# Lipids of young uninjured mouse kidney, negative-ion LC-MS/MS

Whole kidneys from 8-week-old male C57BL/6J mice that had no surgery were extracted with a single-phase methanol–chloroform method and analysed by reverse-phase LC-MS/MS in negative ion mode. This mode favours acidic phospholipids, sphingolipids and free fatty acids. These kidneys served as young controls in a study of how age shapes the kidney's lipid response to ischaemia-reperfusion injury.

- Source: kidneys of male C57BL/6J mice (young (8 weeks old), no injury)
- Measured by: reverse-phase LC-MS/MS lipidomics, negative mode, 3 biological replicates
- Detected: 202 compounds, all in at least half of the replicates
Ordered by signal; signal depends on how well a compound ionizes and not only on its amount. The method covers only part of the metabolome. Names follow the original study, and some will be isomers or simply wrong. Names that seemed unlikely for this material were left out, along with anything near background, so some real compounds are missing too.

- PE 18:0_20:4
- PC 16:0_22:6
- PI 18:0_20:4
- Cer 18:1;O2/24:0
- SM 18:1;O2/24:0
- PC O-16:0/22:6
- SM 18:1;O2/16:0
- PE 18:1_20:4
- PC 16:0_16:0
- PC 16:0_18:2
- PE 16:0_20:4
- PE O-18:1/22:6
- PE O-38:7
- PE 16:0_22:6
- PC 16:0_18:1
- PE O-16:1_20:4
- PE O-18:2/22:6
- PE 18:0_22:6
- PI 18:0_22:6
- PS 18:0_20:4
- PG 16:0_18:1
- PE O-18:1/20:4
- PE 18:1_22:6
- PC 18:0_22:6
- PI 16:0_22:6
- PC 16:0_20:4
- PC 18:0_18:2
- SM 18:2;O2/16:0
- PC 18:0_20:4
- PI 18:0_20:3
- LPC 18:0
- SM 18:2;O2/24:0
- PI 16:0_20:4
- PE O-18:2/20:4
- Cer 18:1;O2/22:0
- SM 18:1;O2/24:1
- Cer 18:1;O2/16:0
- PE 18:1_18:2
- PS 16:0_20:4
- Cer 18:1;O2/23:0
- PC 18:0_18:1
- PE 18:0_18:2
- PC 18:1_18:2
- SM 18:1;O2/22:0
- PS 18:0_22:6
- PS 16:0_22:6
- PE 18:0_20:5
- PC 18:1_20:4
- BMP 44:12 or PG 22:6_22:6
- FA 18:1
- PE 16:0_18:2
- PI 18:0_18:2
- PE O-16:1_18:1
- SM 18:2;O2/24:1
- PC 18:0_20:3
- PC 16:0_20:5
- PC 18:2_18:2
- SHexCer 18:1;O2/16:0
- PS 18:0_18:2
- FA 18:2
- PI 18:1_20:4
- PC 18:2_20:4
- PC 16:0_18:0
- SM 18:1;O2/23:0
- PI 16:0_18:2
- Cholesterol sulfate
- FA 22:6
- PE 16:0_18:1
- FA 20:4
- PC O-18:1/16:0
- PE 18:0_18:1
- PC 18:2_22:6
- HexCer 18:1;O2/24:0
- PC 16:0_16:1
- PI 16:0_20:3
- PG 16:0_18:2
- PC O-18:0/22:6
- PE O-18:2/18:2
- PS 18:0_20:3
- PE 16:0_20:5
- PE 18:0_20:3
- PE 18:0_22:5
- PC 18:1_22:6
- PE O-16:1/20:5
- PG 16:0_16:0
- SM 18:1;O2/20:0
- PS 18:0_18:1
- PI 18:1_18:2
- BMP 40:8 or PG 18:2_22:6
- PS 18:0_22:5
- PE O-16:1/18:2
- PE O-18:1/20:5
- PE O-18:1_18:2
- PS 16:0_18:1
- PE 18:2_18:2
- PI 16:0_18:0
- PS 16:0_18:2
- PE O-16:0/22:4
- Hex2Cer 42:1;O2
- PC O-16:0/20:4
- PE O-18:1/18:1
- PE 17:0_20:4
- BMP 40:7 or PG 18:1_22:6
- PC O-16:0/22:5
- PC O-16:1/20:4
- PS 18:1_18:2
- PC O-16:0/16:0
- PE O-16:1/22:4
- PE 18:1_20:3
- PE 16:1_20:4
- PC 16:0_18:3
- PG 16:0_22:6
- LPI 18:0
- PC 18:0_20:2
- PC O-16:0/18:2
- PS 18:1_22:6
- PE 18:0_22:4
- PE O-18:0/20:4
- PC 18:0_22:5
- SM 18:1;O2/18:0
- SM 40:0;O2
- SM 39:1;O2
- Lignoceric acid
- Hex2Cer 34:1;O2
- FA 20:1
- SM 34:0;O2
- FA 22:5
- PG 18:0_18:1
- PC O-18:1/22:6
- FA 20:3
- PE O-18:2/22:5
- PC O-16:1/22:6
- PE 17:0_22:6
- PE 16:0_16:0
- LPS 18:0
- FA 16:1
- Cer 18:1;O2/20:0
- PC 15:0_16:0
- PC O-18:0/16:0
- PE O-18:1/22:4
- PG 16:0_20:4
- Cer 18:0;O2/16:0
- SHexCer 34:1;O3
- PS 18:0_22:4
- Arachidic acid
- BMP 36:3 or PG 18:1_18:2
- Cer 18:1;O2/18:0
- PC 17:0_20:4
- FA 24:1
- BMP 42:10 or PG 20:4_22:6
- BMP 36:4 or PG 18:2_18:2
- PC O-16:1/18:1
- PE 16:1_18:2
- PC 17:0_18:2
- FA 20:2
- PG 18:0_20:4
- PE O-18:1/20:3
- PE 18:0_20:2
- HexCer 18:1;O2/22:0
- PE O-18:0/22:5
- PC O-18:1/18:2
- FA 22:4
- PC 17:0_18:1
- PE 16:0_18:0
- LPI 20:4
- FA 18:3
- HexCer 18:1;O2/16:0
- PC O-16:0/16:1
- PG 18:0_22:6
- PC O-16:1/18:2
- PC O-18:1/20:4
- HexCer 18:1;O2/23:0
- PE O-18:0/18:2
- PE O-16:0/18:2
- Behenic acid
- PE 17:0_18:2
- PE O-18:1_22:5
- PE 18:0_20:1
- HexCer 18:1;O2/24:1
- PI 34:3
- PE O-18:1/16:0
- PG 16:0_16:1
- SM 38:0;O2
- PC O-18:0/20:4
- PE O-16:1/16:0
- PE 17:0_18:1
- GM3 34:1;O2
- PI 18:0_22:4
- PC 18:0_22:4
- PE 16:0_16:1
- BMP 38:6 or PG 18:2_20:4
- PI 38:7
- LPI 16:0
- PC O-18:1/18:1
- PC O-16:1/16:0
- PE O-16:1/20:3
- BMP 38:5 or PG 18:1_20:4
- Hex3Cer 34:1;O2
- PS 38:7
- HexCer 18:1;O2/20:0
- LPC 15:0
- HexCer 18:1;O2/18:0

Phosphatidylethanolamines, phosphatidylcholines and phosphatidylinositols carrying arachidonic (20:4) or docosahexaenoic (22:6) acid lead the list, alongside very-long-chain ceramides and sphingomyelins and several ether-linked PE species. Sulfatides such as SHexCer 18:1;O2/16:0 are also detected, which fits kidney tissue. Ion intensity depends on lipid class, so the ranking compares species within a class more reliably than across classes.